## Metabolite changes in mung bean sour liquid between 1 h and 12 h of fermentation, negative-mode LC-MS

Mung bean sour liquid is a traditional Chinese fermented food made from mung beans (Vigna radiata), acidified by a mixed community in which lactic acid bacteria such as Lactobacillus and Lactococcus are prominent. Liquid from independent workshop batches fermented at ambient temperature (5-10 °C) was compared at 12 h against 1 h by reversed-phase LC-MS in negative ion mode.

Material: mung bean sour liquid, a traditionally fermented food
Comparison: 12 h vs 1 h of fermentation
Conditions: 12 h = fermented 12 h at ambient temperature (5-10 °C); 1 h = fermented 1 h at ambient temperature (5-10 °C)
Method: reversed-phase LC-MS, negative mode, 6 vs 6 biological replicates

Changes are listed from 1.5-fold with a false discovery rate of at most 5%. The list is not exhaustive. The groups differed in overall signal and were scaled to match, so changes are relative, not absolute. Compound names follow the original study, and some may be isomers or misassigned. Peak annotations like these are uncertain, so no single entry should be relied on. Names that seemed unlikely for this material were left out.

Of 62 compounds tested, 20 were higher and 10 lower in “12 h” than in “1 h”.

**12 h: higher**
9-HODE: 3.6x, 6/6 agree, q=2e-11; Glu-Ala: 3.4x, 6/6 agree, q=1e-10; Methionine sulfoxide: 3x, 6/6 agree, q=6e-05; Gln-Ile: 2.8x, 6/6 agree, q=2e-11; LPE 18:2: 2.5x, 6/6 agree, q=1e-09; Ala-Ala: 2.5x, 6/6 agree, q=1e-10; Homoglutathione: 2.4x, 5/6 agree, q=0.02; LPE 18:0: 2.2x, 6/6 agree, q=3e-07; LPA 18:2: 2.1x, 6/6 agree, q=6e-10; LPC 18:0: 2.1x, 6/6 agree, q=2e-08; Ser-Val: 2x, 6/6 agree, q=5e-10; Val-Ile: 2x, 6/6 agree, q=9e-06; LPA 16:0: 2x, 6/6 agree, q=2e-08; LPE 18:3: 2x, 6/6 agree, q=2e-08; 12,13-DiHOME: 2x, 6/6 agree, q=1e-10; gamma-Glu-Thr: 1.9x, 6/6 agree, q=1e-09; Citrulline: 1.9x, 6/6 agree, q=5e-07; Tyr-Ile: 1.8x, 6/6 agree, q=0.0009; LPC 18:2: 1.7x, 6/6 agree, q=3e-07; Hydroxyphenyllactic acid: 1.6x, 6/6 agree, q=1e-10.

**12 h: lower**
Xanthine: 340x, 6/6 agree, q=5e-22; Malic acid: 12x, 6/6 agree, q=4e-17; Stachyose: 6.9x, 6/6 agree, q=2e-15; Glucose 1-phosphate: 4.4x, 6/6 agree, q=1e-15; Gluconic acid: 4.4x, 6/6 agree, q=2e-15; UDP-N-acetylglucosamine: 3.7x, 6/6 agree, q=2e-13; Tryptophan: 3.7x, 6/6 agree, q=8e-15; UDP-galactose: 2.6x, 6/6 agree, q=8e-12; Galacturonic acid: 2x, 6/6 agree, q=1e-12; gamma-Glutamyl-S-methylcysteine: 1.6x, 6/6 agree, q=8e-12.

Xanthine, malic acid and stachyose drop most strongly, and glucose 1-phosphate and gluconic acid fall about fourfold, consistent with microbial use of sugars, organic acids and purines. On the rising side are several lysophospholipids (LPE, LPA and LPC species), short dipeptides and 9-HODE, suggesting phospholipid hydrolysis, proteolysis and lipid oxidation as fermentation proceeds.